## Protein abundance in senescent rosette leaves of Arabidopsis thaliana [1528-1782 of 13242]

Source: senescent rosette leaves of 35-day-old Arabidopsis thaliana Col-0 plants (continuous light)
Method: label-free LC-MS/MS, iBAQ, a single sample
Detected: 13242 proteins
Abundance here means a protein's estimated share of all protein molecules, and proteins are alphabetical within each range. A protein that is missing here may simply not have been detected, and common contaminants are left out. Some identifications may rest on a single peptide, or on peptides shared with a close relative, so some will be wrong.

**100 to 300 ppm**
{"Symbol": "ACX3", "Accession": "P0CZ23", "Name": "Acyl-coenzyme A oxidase 3, peroxisomal"}
{"Symbol": "AOC3", "Accession": "Q9LS01", "Name": "Allene oxide cyclase 3, chloroplastic"}
{"Symbol": "APF2", "Accession": "Q9LNJ3", "Name": "Aspartyl protease family protein 2"}
{"Symbol": "APXS", "Accession": "Q42592", "Name": "L-ascorbate peroxidase S, chloroplastic/mitochondrial"}
{"Symbol": "At1g11930", "Accession": "AT1G11930", "Name": "Pyridoxal phosphate homeostasis protein"}
{"Symbol": "At1g13570", "Accession": "Q9FZ70", "Name": "F-box/FBD/LRR-repeat protein At1g13570"}
{"Symbol": "At1g57770", "Accession": "AT1G57770", "Name": "FAD/NAD(P)-binding oxidoreductase family protein"}
{"Symbol": "At1g61730", "Accession": "Q9SYA9", "Name": "Probable transcription factor At1g61730"}
{"Symbol": "At1g66430", "Accession": "Q9C524", "Name": "Probable fructokinase-6, chloroplastic"}
{"Symbol": "At2g02050", "Accession": "Q9SKC9", "Name": "NADH dehydrogenase [ubiquinone] 1 beta subcomplex subunit 7"}
{"Symbol": "AT2G30200", "Accession": "AT2G30200", "Name": ""}
{"Symbol": "At2g45300", "Accession": "P05466", "Name": "3-phosphoshikimate 1-carboxyvinyltransferase, chloroplastic"}
{"Symbol": "At3g02740", "Accession": "AT3G02740", "Name": "Peptidase A1 domain-containing protein"}
{"Symbol": "At3g05730", "Accession": "Q9M9M3", "Name": "Defensin-like protein 205"}
{"Symbol": "At3g13860", "Accession": "Q93ZM7", "Name": "Chaperonin CPN60-like 2, mitochondrial"}
{"Symbol": "At3g16190", "Accession": "Q93Z51", "Name": "Probable inactive nicotinamidase At3g16190"}
{"Symbol": "At3g25290", "Accession": "Q9LSE7", "Name": "Cytochrome b561 and DOMON domain-containing protein At3g25290"}
{"Symbol": "At3g26380", "Accession": "AT3G26380", "Name": "Alpha-galactosidase"}
{"Symbol": "At3g55430", "Accession": "AT3G55430", "Name": "glucan endo-1,3-beta-D-glucosidase"}
{"Symbol": "At3g60810", "Accession": "AT3G60810", "Name": "(thale cress) hypothetical protein"}
{"Symbol": "At4g02360", "Accession": "AT4G02360", "Name": "T14P8.17"}
{"Symbol": "At4g02530", "Accession": "O22773", "Name": "Thylakoid lumenal 16.5 kDa protein, chloroplastic"}
{"Symbol": "At4g24340", "Accession": "AT4G24340", "Name": "At4g24340"}
{"Symbol": "At4g34150", "Accession": "AT4G34150", "Name": "At4g34150"}
{"Symbol": "At4g39970", "Accession": "Q680K2", "Name": "Haloacid dehalogenase-like hydrolase domain-containing protein At4g39970"}
{"Symbol": "At5g05200", "Accession": "Q9ASX5", "Name": "Uncharacterized aarF domain-containing protein kinase At5g05200, chloroplastic"}
{"Symbol": "At5g17530", "Accession": "AT5G17530", "Name": "phosphoglucomutase (alpha-D-glucose-1,6-bisphosphate-dependent)"}
{"Symbol": "At5g26710", "Accession": "O82462", "Name": "Glutamate--tRNA ligase, cytoplasmic"}
{"Symbol": "At5g40450", "Accession": "AT5G40450", "Name": "Uncharacterized protein At5g40450"}
{"Symbol": "At5g44400", "Accession": "Q9FKU8", "Name": "Berberine bridge enzyme-like 26"}
{"Symbol": "ATTI6", "Accession": "O22869", "Name": "Defensin-like protein 197"}
{"Symbol": "BGLU42", "Accession": "Q9FIW4", "Name": "Beta-glucosidase 42"}
{"Symbol": "BXL6", "Accession": "Q9LXA8", "Name": "Probable beta-D-xylosidase 6"}
{"Symbol": "CARA", "Accession": "Q9LVW7", "Name": "Carbamoyl phosphate synthase small chain, chloroplastic"}
{"Symbol": "CLPP4", "Accession": "Q94B60", "Name": "ATP-dependent Clp protease proteolytic subunit 4, chloroplastic"}
{"Symbol": "CP12-1", "Accession": "O22914", "Name": "Calvin cycle protein CP12-1, chloroplastic"}
{"Symbol": "CYP71B7", "Accession": "Q96514", "Name": "Cytochrome P450 71B7"}
{"Symbol": "CYP81D1", "Accession": "Q9FG65", "Name": "Cytochrome P450 81D1"}
{"Symbol": "DDI1", "Accession": "Q1EBV4", "Name": "Protein DNA-DAMAGE INDUCIBLE 1"}
{"Symbol": "DHAR2", "Accession": "Q9FRL8", "Name": "Glutathione S-transferase DHAR2"}
{"Symbol": "DHS2", "Accession": "Q00218", "Name": "Phospho-2-dehydro-3-deoxyheptonate aldolase 2, chloroplastic"}
{"Symbol": "ERD10", "Accession": "P42759", "Name": "Dehydrin ERD10"}
{"Symbol": "EXPA5", "Accession": "Q38864", "Name": "Expansin-A5"}
{"Symbol": "FAAH", "Accession": "Q7XJJ7", "Name": "Fatty acid amide hydrolase"}
{"Symbol": "FAX1", "Accession": "Q93V66", "Name": "Protein FATTY ACID EXPORT 1, chloroplastic"}
{"Symbol": "FIP1", "Accession": "Q9SE96", "Name": "GEM-like protein 1"}
{"Symbol": "FIS1A", "Accession": "Q9M1J1", "Name": "Mitochondrial fission 1 protein A"}
{"Symbol": "FLA11", "Accession": "Q8LEJ6", "Name": "Fasciclin-like arabinogalactan protein 11"}
{"Symbol": "G6PD6", "Accession": "Q9FJI5", "Name": "Glucose-6-phosphate 1-dehydrogenase 6, cytoplasmic"}
{"Symbol": "HAT", "Accession": "Q9M2N5", "Name": "Zinc finger BED domain-containing protein DAYSLEEPER"}
{"Symbol": "HCF244", "Accession": "O65502", "Name": "Protein HIGH CHLOROPHYLL FLUORESCENCE PHENOTYPE 244, chloroplastic"}
{"Symbol": "HISN8", "Accession": "Q9C5U8", "Name": "Histidinol dehydrogenase, chloroplastic"}
{"Symbol": "IMPL1", "Accession": "Q94F00", "Name": "Phosphatase IMPL1, chloroplastic"}
{"Symbol": "ISPF", "Accession": "Q9CAK8", "Name": "2-C-methyl-D-erythritol 2,4-cyclodiphosphate synthase, chloroplastic"}
{"Symbol": "KAS2", "Accession": "Q9C9P4", "Name": "3-oxoacyl-[acyl-carrier-protein] synthase II, chloroplastic"}
{"Symbol": "KPNB1", "Accession": "Q9FJD4", "Name": "Importin subunit beta-1"}
{"Symbol": "LHT1", "Accession": "Q9FKS8", "Name": "Lysine histidine transporter 1"}
{"Symbol": "LYM1", "Accession": "Q93ZH0", "Name": "LysM domain-containing GPI-anchored protein 1"}
{"Symbol": "MLP34", "Accession": "Q9SSK7", "Name": "MLP-like protein 34"}
{"Symbol": "NAP1;2", "Accession": "Q9ZUP3", "Name": "Nucleosome assembly protein 1;2"}
{"Symbol": "NPC3", "Accession": "Q9SRQ6", "Name": "Non-specific phospholipase C3"}
{"Symbol": "OST3B", "Accession": "Q9SYB5", "Name": "Probable dolichyl-diphosphooligosaccharide--protein glycosyltransferase subunit 3B"}
{"Symbol": "PAL1", "Accession": "P35510", "Name": "Phenylalanine ammonia-lyase 1"}
{"Symbol": "PATL4", "Accession": "Q94C59", "Name": "Patellin-4"}
{"Symbol": "PER42", "Accession": "Q9SB81", "Name": "Peroxidase 42"}
{"Symbol": "PHOS32", "Accession": "Q8VYN9", "Name": "Universal stress protein PHOS32"}
{"Symbol": "PNSB1", "Accession": "Q9S9N6", "Name": "Photosynthetic NDH subunit of subcomplex B 1, chloroplastic"}
{"Symbol": "PVA11", "Accession": "Q8VZ95", "Name": "Vesicle-associated protein 1-1"}
{"Symbol": "PYR1", "Accession": "O49686", "Name": "Abscisic acid receptor PYR1"}
{"Symbol": "RBP45A", "Accession": "Q9FPJ8", "Name": "Polyadenylate-binding protein RBP45A"}
{"Symbol": "RH11", "Accession": "Q8LA13", "Name": "DEAD-box ATP-dependent RNA helicase 11"}
{"Symbol": "RPL13AB", "Accession": "Q9LRX8", "Name": "Large ribosomal subunit protein uL13y"}
{"Symbol": "RPL15", "Accession": "P25873", "Name": "Large ribosomal subunit protein uL15c"}
{"Symbol": "RPL19C", "Accession": "P49693", "Name": "Large ribosomal subunit protein eL19y"}
{"Symbol": "RPL31", "Accession": "Q9FWS4", "Name": "Large ribosomal subunit protein bL31c"}
{"Symbol": "RPL35AC", "Accession": "Q9C912", "Name": "Large ribosomal subunit protein eL33y"}
{"Symbol": "RPL37C", "Accession": "Q8LEM8", "Name": "Large ribosomal subunit protein eL37x"}
{"Symbol": "RPL5", "Accession": "O04603", "Name": "Large ribosomal subunit protein uL5c"}
{"Symbol": "RPN3A", "Accession": "Q9LNU4", "Name": "26S proteasome non-ATPase regulatory subunit 3 homolog A"}
{"Symbol": "rps11", "Accession": "P56802", "Name": "Small ribosomal subunit protein uS11c"}
{"Symbol": "SAHH2", "Accession": "Q9LK36", "Name": "Adenosylhomocysteinase 2"}
{"Symbol": "SCPL20", "Accession": "Q8L7B2", "Name": "Serine carboxypeptidase-like 20"}
{"Symbol": "SHM3", "Accession": "Q94JQ3", "Name": "Serine hydroxymethyltransferase 3, chloroplastic"}
{"Symbol": "SMD3B", "Accession": "Q9LM92", "Name": "Small nuclear ribonucleoprotein SmD3b"}
{"Symbol": "SR34", "Accession": "O22315", "Name": "Serine/arginine-rich-splicing factor SR34"}
{"Symbol": "SSU1", "Accession": "Q9ZW85", "Name": "3-isopropylmalate dehydratase small subunit 1"}
{"Symbol": "STR10", "Accession": "Q9SR92", "Name": "Rhodanese-like domain-containing protein 10"}
{"Symbol": "TIF3C1", "Accession": "O49160", "Name": "Eukaryotic translation initiation factor 3 subunit C"}
{"Symbol": "TSB1", "Accession": "P14671", "Name": "Tryptophan synthase beta chain 1, chloroplastic"}
{"Symbol": "UGT78D1", "Accession": "Q9S9P6", "Name": "Flavonol-3-O-rhamnosyltransferase"}
{"Symbol": "UGT84A3", "Accession": "O23401", "Name": "UDP-glycosyltransferase 84A3"}
{"Symbol": "VLN2", "Accession": "O81644", "Name": "Villin-2"}

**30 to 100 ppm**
{"Gene name": "4CLL7", "Accession": "Q9M0X9", "Description": "4-coumarate--CoA ligase-like 7"}
{"Gene name": "AARE", "Accession": "Q84LM4", "Description": "Acylamino-acid-releasing enzyme"}
{"Gene name": "ABCF1", "Accession": "Q9FJH6", "Description": "ABC transporter F family member 1"}
{"Gene name": "ACD32.1", "Accession": "AT1G06460", "Description": ""}
{"Gene name": "ADPG2", "Accession": "Q8RY29", "Description": "Polygalacturonase ADPG2"}
{"Gene name": "APK1", "Accession": "Q43295", "Description": "Adenylyl-sulfate kinase 1, chloroplastic"}
{"Gene name": "At1g02335", "Accession": "Q9FZ27", "Description": "Germin-like protein subfamily 2 member 2"}
{"Gene name": "At1g04680", "Accession": "Q940Q1", "Description": "Probable pectate lyase 1"}
{"Gene name": "At1g16350", "Accession": "Q9SA34", "Description": "Inosine-5'-monophosphate dehydrogenase 2"}
{"Gene name": "AT1G29250", "Accession": "AT1G29250", "Description": ""}
{"Gene name": "At1g30700", "Accession": "Q9SA85", "Description": "Berberine bridge enzyme-like 8"}
{"Gene name": "At1g44820", "Accession": "AT1G44820", "Description": "At1g44820"}
{"Gene name": "At1g47710", "Accession": "Q9S7T8", "Description": "Serpin-ZX"}
{"Gene name": "AT1G56050", "Accession": "AT1G56050", "Description": ""}
{"Gene name": "At1g74260", "Accession": "Q9M8D3", "Description": "Probable phosphoribosylformylglycinamidine synthase, chloroplastic/mitochondrial"}
{"Gene name": "AT1G74910", "Accession": "AT1G74910", "Description": ""}
{"Gene name": "At1g78820", "Accession": "Q9ZVA1", "Description": "EP1-like glycoprotein 1"}
{"Gene name": "At2g25970", "Accession": "AT2G25970", "Description": "K Homology domain-containing protein"}
{"Gene name": "At2g39080", "Accession": "AT2G39080", "Description": "Uncharacterized protein At2g39080"}
{"Gene name": "At2g39420", "Accession": "AT2G39420", "Description": "Putative phospholipase"}
{"Gene name": "At2g39960", "Accession": "P58684", "Description": "Signal peptidase complex subunit 2"}
{"Gene name": "At2g40600", "Accession": "AT2G40600", "Description": "Appr-1-p processing enzyme family protein"}
{"Gene name": "At2g41040", "Accession": "Q0WPT7", "Description": "Uncharacterized methyltransferase At2g41040, chloroplastic"}
{"Gene name": "At2g43580", "Accession": "O24598", "Description": "Endochitinase At2g43580"}
{"Gene name": "At2g44640", "Accession": "AT2G44640", "Description": "Expressed protein"}
{"Gene name": "At3g10130", "Accession": "Q9SR77", "Description": "Heme-binding-like protein At3g10130, chloroplastic"}
{"Gene name": "At3g12260", "Accession": "Q9LHI0", "Description": "NADH dehydrogenase [ubiquinone] 1 alpha subcomplex subunit 6"}
{"Gene name": "At3g17770", "Accession": "AT3G17770", "Description": "At3g17770"}
{"Gene name": "At3g44330", "Accession": "AT3G44330", "Description": "Nicalin"}
{"Gene name": "At3g49470", "Accession": "Q94JX9", "Description": "Nascent polypeptide-associated complex subunit alpha-like protein 2"}
{"Gene name": "At3g57050", "Accession": "P53780", "Description": "Cystathionine beta-lyase, chloroplastic"}
{"Gene name": "At3g58140", "Accession": "Q94K73", "Description": "Phenylalanine--tRNA ligase, chloroplastic/mitochondrial"}
{"Gene name": "At3g59780", "Accession": "AT3G59780", "Description": "Rhodanese/Cell cycle control phosphatase superfamily protein"}
{"Gene name": "AT3G61820", "Accession": "AT3G61820", "Description": ""}
{"Gene name": "At3g62110", "Accession": "AT3G62110", "Description": "AT3g62110"}
{"Gene name": "At4g13780", "Accession": "Q9SVN5", "Description": "Methionine--tRNA ligase, cytoplasmic"}
{"Gene name": "At4g14100", "Accession": "Q67YC9", "Description": "Uncharacterized protein At4g14100"}
{"Gene name": "AT4G16060", "Accession": "AT4G16060", "Description": ""}
{"Gene name": "AT4G17720", "Accession": "AT4G17720", "Description": ""}
{"Gene name": "At4g22670", "Accession": "Q93YR3", "Description": "FAM10 family protein At4g22670"}
{"Gene name": "At4g31140", "Accession": "Q9M088", "Description": "Glucan endo-1,3-beta-glucosidase 5"}
{"Gene name": "At4g33360", "Accession": "AT4G33360", "Description": "Uncharacterized protein At4g33360"}
{"Gene name": "At4g35360", "Accession": "AT4G35360", "Description": "Pantothenate kinase"}
{"Gene name": "At5g11560", "Accession": "AT5G11560", "Description": "ER membrane protein complex subunit 1"}
{"Gene name": "At5g14260", "Accession": "AT5G14260", "Description": "Uncharacterized protein At5g14260"}
{"Gene name": "At5g15910", "Accession": "AT5G15910", "Description": "NAD(P)-binding Rossmann-fold superfamily protein"}
{"Gene name": "At5g23890", "Accession": "AT5G23890", "Description": "AT5G23890 protein"}
{"Gene name": "At5g42765", "Accession": "AT5G42765", "Description": "Uncharacterized protein"}
{"Gene name": "At5g48020", "Accession": "AT5G48020", "Description": "2-oxoglutarate (2OG) and Fe(II)-dependent oxygenase superfamily protein"}
{"Gene name": "At5g48790", "Accession": "AT5G48790", "Description": "LOW PSII ACCUMULATION protein (DUF1995)"}
{"Gene name": "At5g48900", "Accession": "Q93WF1", "Description": "Probable pectate lyase 20"}
{"Gene name": "At5g53850", "Accession": "Q9FN41", "Description": "Probable bifunctional methylthioribulose-1-phosphate dehydratase/enolase-phosphatase E1"}
{"Gene name": "At5g64430", "Accession": "AT5G64430", "Description": "At5g64430"}
{"Gene name": "BAM2", "Accession": "O65258", "Description": "Beta-amylase 2, chloroplastic"}
{"Gene name": "BGAL9", "Accession": "Q9SCV3", "Description": "Beta-galactosidase 9"}
{"Gene name": "BIP1", "Accession": "Q9LKR3", "Description": "Heat shock 70 kDa protein BIP1"}
{"Gene name": "CAC3", "Accession": "Q9LD43", "Description": "Acetyl-coenzyme A carboxylase carboxyl transferase subunit alpha, chloroplastic"}
{"Gene name": "CAT1", "Accession": "Q96528", "Description": "Catalase-1"}
{"Gene name": "CCR1", "Accession": "Q9S9N9", "Description": "Cinnamoyl-CoA reductase 1"}
{"Gene name": "CCT5", "Accession": "O04450", "Description": "T-complex protein 1 subunit epsilon"}
{"Gene name": "CDA1", "Accession": "O65896", "Description": "Cytidine deaminase 1"}
{"Gene name": "CHI3", "Accession": "Q8VZW3", "Description": "Probable chalcone--flavanone isomerase 3"}
{"Gene name": "CLB", "Accession": "Q9LEX1", "Description": "Calcium-dependent lipid-binding protein"}
{"Gene name": "CLPD", "Accession": "P42762", "Description": "Chaperone protein ClpD, chloroplastic"}
{"Gene name": "CLPT2", "Accession": "Q8GW78", "Description": "ATP-dependent Clp protease ATP-binding subunit CLPT2, chloroplastic"}
{"Gene name": "CURT1C", "Accession": "Q9M812", "Description": "Protein CURVATURE THYLAKOID 1C, chloroplastic"}
{"Gene name": "CYB561A", "Accession": "Q8L856", "Description": "Transmembrane ascorbate ferrireductase 1"}
{"Gene name": "CYP21-4", "Accession": "Q9C835", "Description": "Peptidyl-prolyl cis-trans isomerase CYP21-4"}
{"Gene name": "CYP71B28", "Accession": "Q9SAE3", "Description": "Cytochrome P450 71B28"}
{"Gene name": "CYP83B1", "Accession": "O65782", "Description": "Cytochrome P450 83B1"}
{"Gene name": "CYP97B3", "Accession": "O23365", "Description": "Cytochrome P450 97B3, chloroplastic"}
{"Gene name": "CYS1", "Accession": "Q945Q1", "Description": "Cysteine proteinase inhibitor 1"}
{"Gene name": "DHS1", "Accession": "P29976", "Description": "Phospho-2-dehydro-3-deoxyheptonate aldolase 1, chloroplastic"}
{"Gene name": "DIR19", "Accession": "Q9C523", "Description": "Dirigent protein 19"}
{"Gene name": "DJ1E", "Accession": "Q9ZV19", "Description": "DJ-1 protein homolog E"}
{"Gene name": "ECHIA", "Accession": "Q6NL24", "Description": "Probable enoyl-CoA hydratase 1, peroxisomal"}
{"Gene name": "EMB1027", "Accession": "O23247", "Description": "Arginine--tRNA ligase, chloroplastic/mitochondrial"}
{"Gene name": "EMB3004", "Accession": "Q9SQT8", "Description": "Bifunctional 3-dehydroquinate dehydratase/shikimate dehydrogenase, chloroplastic"}
{"Gene name": "ERF1-2", "Accession": "Q9LPV8", "Description": "Eukaryotic peptide chain release factor subunit 1-2"}
{"Gene name": "FAX3", "Accession": "Q9ZVH7", "Description": "Protein FATTY ACID EXPORT 3, chloroplastic"}
{"Gene name": "FLA9", "Accession": "Q9ZWA8", "Description": "Fasciclin-like arabinogalactan protein 9"}
{"Gene name": "FOX2", "Accession": "Q9FZC5", "Description": "Berberine bridge enzyme-like 4"}
{"Gene name": "G6PD5", "Accession": "Q9LK23", "Description": "Glucose-6-phosphate 1-dehydrogenase 5, cytoplasmic"}
{"Gene name": "GAPC2", "Accession": "Q9FX54", "Description": "Glyceraldehyde-3-phosphate dehydrogenase GAPC2, cytosolic"}
{"Gene name": "GET3A", "Accession": "Q949M9", "Description": "ATPase GET3A"}
{"Gene name": "GLL22", "Accession": "Q1H583", "Description": "GDSL esterase/lipase 22"}
{"Gene name": "GLT1", "Accession": "Q9LV03", "Description": "Glutamate synthase 1 [NADH], chloroplastic"}
{"Gene name": "GNAT8", "Accession": "Q9ZV06", "Description": "GCN5-related N-acetyltransferase 8"}
{"Gene name": "GRF9", "Accession": "Q96299", "Description": "14-3-3-like protein GF14 mu"}
{"Gene name": "GSA1", "Accession": "P42799", "Description": "Glutamate-1-semialdehyde 2,1-aminomutase 1, chloroplastic"}
{"Gene name": "HCAR", "Accession": "Q8GS60", "Description": "7-hydroxymethyl chlorophyll a reductase, chloroplastic"}
{"Gene name": "HIR1", "Accession": "Q9FM19", "Description": "Hypersensitive-induced response protein 1"}
{"Gene name": "HSP70-2", "Accession": "P22954", "Description": "Heat shock 70 kDa protein 2"}
{"Gene name": "HSP70-9", "Accession": "Q8GUM2", "Description": "Heat shock 70 kDa protein 9, mitochondrial"}
{"Gene name": "HXK2", "Accession": "P93834", "Description": "Hexokinase-2"}
{"Gene name": "IDH6", "Accession": "Q8LG77", "Description": "Isocitrate dehydrogenase [NAD] catalytic subunit 6, mitochondrial"}
{"Gene name": "ILR1", "Accession": "P54968", "Description": "IAA-amino acid hydrolase ILR1"}
{"Gene name": "IMDH3", "Accession": "Q9SA14", "Description": "3-isopropylmalate dehydrogenase 3, chloroplastic"}
{"Gene name": "LQY1", "Accession": "Q8GSJ6", "Description": "Protein disulfide-isomerase LQY1, chloroplastic"}
{"Gene name": "MDAR4", "Accession": "Q9LK94", "Description": "Monodehydroascorbate reductase 4, peroxisomal"}
{"Gene name": "MIC10", "Accession": "Q8LAJ9", "Description": "MICOS complex subunit MIC10"}
{"Gene name": "MPK6", "Accession": "Q39026", "Description": "Mitogen-activated protein kinase 6"}
{"Gene name": "MSBP2", "Accession": "Q9M2Z4", "Description": "Membrane steroid-binding protein 2"}
{"Gene name": "NIFU1", "Accession": "Q93W77", "Description": "NifU-like protein 1, chloroplastic"}
{"Gene name": "NOL", "Accession": "Q8LEU3", "Description": "Chlorophyll(ide) b reductase NOL, chloroplastic"}
{"Gene name": "NSF", "Accession": "Q9M0Y8", "Description": "Vesicle-fusing ATPase"}
{"Gene name": "NUCL1", "Accession": "Q9FVQ1", "Description": "Nucleolin 1"}
{"Gene name": "NUDT7", "Accession": "Q9SU14", "Description": "Nudix hydrolase 7"}
{"Gene name": "OST1B", "Accession": "Q9ZUA0", "Description": "Dolichyl-diphosphooligosaccharide--protein glycosyltransferase subunit 1B"}
{"Gene name": "OXP1", "Accession": "Q9FIZ7", "Description": "5-oxoprolinase 1"}
{"Gene name": "PAB", "Accession": "Q94JY0", "Description": "Protein IN CHLOROPLAST ATPASE BIOGENESIS, chloroplastic"}
{"Gene name": "PAE5", "Accession": "Q9SR22", "Description": "Pectin acetylesterase 5"}
{"Gene name": "PAT24", "Accession": "Q52T38", "Description": "Protein S-acyltransferase 24"}
{"Gene name": "PDIL5-2", "Accession": "Q94F09", "Description": "Protein disulfide-isomerase 5-2"}
{"Gene name": "PER31", "Accession": "Q9LHA7", "Description": "Peroxidase 31"}
{"Gene name": "PER53", "Accession": "Q42578", "Description": "Peroxidase 53"}
{"Gene name": "PER71", "Accession": "Q43387", "Description": "Peroxidase 71"}
{"Gene name": "PLC2", "Accession": "Q39033", "Description": "Phosphoinositide phospholipase C 2"}
{"Gene name": "PMK", "Accession": "Q9C6T1", "Description": "Phosphomevalonate kinase, peroxisomal"}
{"Gene name": "PNSB2", "Accession": "Q94AQ8", "Description": "Photosynthetic NDH subunit of subcomplex B 2, chloroplastic"}
{"Gene name": "PP2A8", "Accession": "Q9FHE9", "Description": "Protein PHLOEM PROTEIN 2-LIKE A8"}
{"Gene name": "PPD3", "Accession": "Q9S720", "Description": "PsbP domain-containing protein 3, chloroplastic"}
{"Gene name": "PPD5", "Accession": "P82715", "Description": "PsbP domain-containing protein 5, chloroplastic"}
{"Gene name": "PSL5", "Accession": "Q9FN05", "Description": "Probable glucan 1,3-alpha-glucosidase"}
{"Gene name": "PVA12", "Accession": "Q9SHC8", "Description": "Vesicle-associated protein 1-2"}
{"Gene name": "PXM16", "Accession": "O22941", "Description": "Insulin-degrading enzyme-like 1, peroxisomal"}
{"Gene name": "PYRD", "Accession": "P32746", "Description": "Dihydroorotate dehydrogenase (quinone), mitochondrial"}
{"Gene name": "RANGAP1", "Accession": "Q9LE82", "Description": "RAN GTPase-activating protein 1"}
{"Gene name": "RBSK", "Accession": "A1A6H3", "Description": "Ribokinase"}
{"Gene name": "RGP4", "Accession": "Q9LUE6", "Description": "Probable UDP-arabinopyranose mutase 4"}
{"Gene name": "RPL27C", "Accession": "P51419", "Description": "Large ribosomal subunit protein eL27x"}
{"Gene name": "RPL35B", "Accession": "O80626", "Description": "Large ribosomal subunit protein uL29y"}
{"Gene name": "RPS10B", "Accession": "Q9FFS8", "Description": "Small ribosomal subunit protein eS10y"}
{"Gene name": "RPS7B", "Accession": "Q9M885", "Description": "Small ribosomal subunit protein eS7y"}
{"Gene name": "rps8", "Accession": "P56801", "Description": "Small ribosomal subunit protein uS8c"}
{"Gene name": "SCPL51", "Accession": "Q67Y83", "Description": "Serine carboxypeptidase-like 51"}
{"Gene name": "SEC23F", "Accession": "Q8VXX0", "Description": "Protein transport protein SEC23 F"}
{"Gene name": "SEC24A", "Accession": "Q9SFU0", "Description": "Protein transport protein SEC24 A"}
{"Gene name": "SLY1", "Accession": "Q9SL48", "Description": "SEC1 family transport protein SLY1"}
{"Gene name": "SPDSYN2", "Accession": "O48661", "Description": "Spermidine synthase 2"}
{"Gene name": "SPPA", "Accession": "Q9C9C0", "Description": "Serine protease SPPA, chloroplastic"}
{"Gene name": "SPR1", "Accession": "Q9SJW3", "Description": "Protein SPIRAL1"}
{"Gene name": "THIC", "Accession": "O82392", "Description": "Phosphomethylpyrimidine synthase, chloroplastic"}
{"Gene name": "TIF3A1", "Accession": "Q9LD55", "Description": "Eukaryotic translation initiation factor 3 subunit A"}
{"Gene name": "TIM13", "Accession": "Q9XH48", "Description": "Mitochondrial import inner membrane translocase subunit TIM13"}
{"Gene name": "TMN12", "Accession": "F4JRE0", "Description": "Transmembrane 9 superfamily member 12"}
{"Gene name": "TMN9", "Accession": "Q9C5N2", "Description": "Transmembrane 9 superfamily member 9"}
{"Gene name": "TPL", "Accession": "Q94AI7", "Description": "Protein TOPLESS"}
{"Gene name": "TSBtype2", "Accession": "AT5G38530", "Description": ""}
{"Gene name": "TUBB9", "Accession": "P29517", "Description": "Tubulin beta-9 chain"}
{"Gene name": "UBC30", "Accession": "Q9FKT3", "Description": "Ubiquitin-conjugating enzyme E2 30"}
{"Gene name": "UEV1D", "Accession": "Q9SVD7", "Description": "Ubiquitin-conjugating enzyme E2 variant 1D"}
{"Gene name": "UGD2", "Accession": "Q9LIA8", "Description": "UDP-glucose 6-dehydrogenase 2"}
{"Gene name": "UGE5", "Accession": "Q9SN58", "Description": "UDP-glucose 4-epimerase 5"}
{"Gene name": "UGT72E1", "Accession": "Q94A84", "Description": "UDP-glycosyltransferase 72E1"}
{"Gene name": "UGT88A1", "Accession": "Q9LK73", "Description": "UDP-glycosyltransferase 88A1"}
{"Gene name": "URE", "Accession": "Q9SR52", "Description": "Urease"}
{"Gene name": "UVR8", "Accession": "Q9FN03", "Description": "Ultraviolet-B receptor UVR8"}
{"Gene name": "UXS2", "Accession": "Q9LZI2", "Description": "UDP-glucuronic acid decarboxylase 2"}
{"Gene name": "VAMP721", "Accession": "Q9ZTW3", "Description": "Vesicle-associated membrane protein 721"}
{"Gene name": "VLN4", "Accession": "O65570", "Description": "Villin-4"}
{"Gene name": "XK1", "Accession": "Q8L794", "Description": "D-ribulose kinase"}
{"Gene name": "YCF37", "Accession": "AT2G23670", "Description": ""}